== TG 20:1_34:3 ==

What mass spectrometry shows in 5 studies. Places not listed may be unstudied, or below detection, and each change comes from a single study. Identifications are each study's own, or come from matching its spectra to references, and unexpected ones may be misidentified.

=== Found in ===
  N/TERT-1 cells (Homo sapiens)	1 study
  blood serum (Homo sapiens)	1 study
  blood plasma (Homo sapiens)	1 study
  breast cancer cell lines (Homo sapiens)	1 study
  EO771 cells (Mus musculus)	1 study

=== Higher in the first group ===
  palmitoleic acid (5 µM, 2 days) vs DMSO — mouse EO771 breast cancer cells — 31× (n=3)